# Headspace volatiles of freshly picked wolfberry (Lycium barbarum) shoot buds

Young shoot tips, the top 4 cm, of the wolfberry cultivar Ningqicai No.1 were picked in Ningxia, China, as raw material for wolfberry leaf tea. Volatile compounds were trapped from the headspace of the ground, frozen buds by solid-phase microextraction and identified by GC-MS with electron ionization. This fresh material is the starting point of a processing sequence of withering, fixation in boiling water, stir-frying and high-temperature fragrance extraction.

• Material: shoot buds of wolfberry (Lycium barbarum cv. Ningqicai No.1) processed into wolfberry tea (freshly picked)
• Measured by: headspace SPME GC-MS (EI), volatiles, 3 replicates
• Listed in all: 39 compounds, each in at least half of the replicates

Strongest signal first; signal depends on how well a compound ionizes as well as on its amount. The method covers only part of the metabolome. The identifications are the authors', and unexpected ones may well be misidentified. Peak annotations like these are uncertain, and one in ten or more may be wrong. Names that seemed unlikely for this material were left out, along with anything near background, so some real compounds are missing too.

rank	name
1	6-Methyl-5-hepten-2-ol
2	Methyl salicylate
3	3,5-Octadien-2-one
4	Benzyl alcohol
5	2-Hexenal
6	beta-Cyclocitral
7	2-Pentylfuran
8	1-Hexanol
9	1-Nonanol
10	(E)-3-Octen-2-one
11	cis-3-Hexen-1-ol
12	Benzaldehyde
13	alpha-Terpineol
14	2-Nonenal
15	1-Pentanol
16	2-Acetylpyrrole
17	Limonene
18	3-Octanol
19	Geraniol
20	6-Methyl-5-hepten-2-one
21	3-Octen-2-one
22	2-Octenal
23	Acetoin
24	1-Phenylethanol
25	Heptanal
26	1-Octanol
27	2,4-Decadienal
28	(E)-2-Octen-1-ol
29	1-Heptanol
30	Acetophenone
31	2-Methoxy-4-vinylphenol
32	Caryophyllene
33	Geraniol or Nerol
34	(E)-2-Decenal
35	Linalool oxide
36	Indole
37	2,3-Dimethyl-5-ethylpyrazine
38	Methional
39	3-Hexen-1-yl acetate

The most intense signals are 6-methyl-5-hepten-2-ol, methyl salicylate, 3,5-octadien-2-one and benzyl alcohol. Several of the other volatiles are C6 'green leaf' compounds from the lipoxygenase pathway, including 2-hexenal, 1-hexanol and cis-3-hexen-1-ol, along with the carotenoid-derived beta-cyclocitral. Headspace intensities also reflect volatility and fibre affinity, so the ranking is not a ranking of concentrations.